# Metabolites in medium from human VK2/E6E7 vaginal epithelial cells cocultured with Gardnerella vaginalis

VK2/E6E7 vaginal epithelial cells, immortalized with HPV16 E6/E7, were cocultured for 24 hours with live Gardnerella vaginalis (about 10^7 colony-forming units per well) in antibiotic-free keratinocyte serum-free medium. G. vaginalis is an anaerobe typical of Lactobacillus-depleted vaginal communities and bacterial vaginosis, known to provoke inflammation in the epithelium. Metabolites in the medium may derive from the human cells, the bacteria or both.

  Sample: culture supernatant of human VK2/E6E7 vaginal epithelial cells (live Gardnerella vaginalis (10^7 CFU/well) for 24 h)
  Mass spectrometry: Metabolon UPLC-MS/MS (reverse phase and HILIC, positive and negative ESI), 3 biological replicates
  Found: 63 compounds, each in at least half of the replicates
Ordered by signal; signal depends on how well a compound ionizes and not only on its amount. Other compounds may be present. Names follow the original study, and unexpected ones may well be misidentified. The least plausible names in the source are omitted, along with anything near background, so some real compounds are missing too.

{"compound": "Lactic acid", "found_in": "3/3"}
{"compound": "Ornithine", "found_in": "3/3"}
{"compound": "Ketoleucine", "found_in": "3/3"}
{"compound": "3-Methyl-2-oxobutanoic acid", "found_in": "3/3"}
{"compound": "N-Acetylglutamic acid", "found_in": "3/3"}
{"compound": "Cysteine-glutathione disulfide", "found_in": "3/3"}
{"compound": "Malic acid", "found_in": "3/3"}
{"compound": "5'-Methylthioadenosine", "found_in": "3/3"}
{"compound": "ADMA or SDMA", "found_in": "3/3"}
{"compound": "N1-Acetylspermidine", "found_in": "3/3"}
{"compound": "Citric acid", "found_in": "3/3"}
{"compound": "Orotic acid", "found_in": "3/3"}
{"compound": "3-Hydroxyisovaleric acid", "found_in": "3/3"}
{"compound": "2-Hydroxy-3-methylbutyric acid", "found_in": "3/3"}
{"compound": "Spermidine", "found_in": "3/3"}
{"compound": "Hypoxanthine", "found_in": "3/3"}
{"compound": "Fumaric acid", "found_in": "3/3"}
{"compound": "Guanine", "found_in": "3/3"}
{"compound": "Imidazoleacetic acid", "found_in": "3/3"}
{"compound": "N-Acetylaspartic acid", "found_in": "3/3"}
{"compound": "Glycerophosphoserine (tentative)", "found_in": "3/3"}
{"compound": "N-Acetylalanine", "found_in": "3/3"}
{"compound": "Butyric acid or Isobutyric acid", "found_in": "3/3"}
{"compound": "Thymine", "found_in": "3/3"}
{"compound": "2-Hydroxyisocaproic acid", "found_in": "3/3"}
{"compound": "NAD+", "found_in": "3/3"}
{"compound": "3-Methyl-2-oxovaleric acid", "found_in": "3/3"}
{"compound": "3-Hydroxy-3-methylglutaric acid", "found_in": "3/3"}
{"compound": "beta-Citrylglutamic acid", "found_in": "3/3"}
{"compound": "Deoxyuridine", "found_in": "3/3"}
{"compound": "3-Hydroxyisobutyric acid", "found_in": "3/3"}
{"compound": "N-Lactoylleucine", "found_in": "3/3"}
{"compound": "Guanosine", "found_in": "3/3"}
{"compound": "Phosphoenolpyruvic acid", "found_in": "3/3"}
{"compound": "N-Lactoylvaline", "found_in": "3/3"}
{"compound": "Glycerophosphoglycerol", "found_in": "3/3"}
{"compound": "Guanidoacetic acid", "found_in": "3/3"}
{"compound": "4-Hydroxyphenylpyruvic acid", "found_in": "3/3"}
{"compound": "N-Formylmethionine", "found_in": "3/3"}
{"compound": "1-Methyladenine", "found_in": "3/3"}
{"compound": "Glycerophosphoinositol (tentative)", "found_in": "3/3"}
{"compound": "Urea", "found_in": "3/3"}
{"compound": "Pyridoxamine", "found_in": "2/3"}
{"compound": "Pseudouridine", "found_in": "3/3"}
{"compound": "3'-AMP", "found_in": "3/3"}
{"compound": "Inosine", "found_in": "3/3"}
{"compound": "3'-GMP", "found_in": "3/3"}
{"compound": "Galactonic acid", "found_in": "2/3"}
{"compound": "3-Phosphoglyceric acid", "found_in": "3/3"}
{"compound": "GMP", "found_in": "3/3"}
{"compound": "Argininosuccinic acid", "found_in": "2/3"}
{"compound": "4-Hydroxyphenyllactic acid", "found_in": "3/3"}
{"compound": "Trimethylamine N-oxide", "found_in": "3/3"}
{"compound": "NMN", "found_in": "3/3"}
{"compound": "Phosphocreatine", "found_in": "3/3"}
{"compound": "Pantoic acid", "found_in": "3/3"}
{"compound": "PC 16:0_16:1 (tentative)", "found_in": "2/3"}
{"compound": "Prostaglandin E2", "found_in": "3/3"}
{"compound": "Dihydroorotic acid", "found_in": "2/3"}
{"compound": "Ribose 1-phosphate", "found_in": "2/3"}
{"compound": "2'-O-Methyluridine", "found_in": "3/3"}
{"compound": "N-Lactoyl-phenylalanine", "found_in": "3/3"}
{"compound": "2-Hydroxy-3-methylpentanoic acid", "found_in": "2/3"}

Ornithine is the second-strongest signal after lactate, and spermidine and N1-acetylspermidine are detected. NAD+, hypoxanthine, guanine and several nucleotides and glycerophospho head groups appear as well, consistent with material released from stressed or damaged cells. Prostaglandin E2, an inflammatory lipid mediator, is detected at a low level.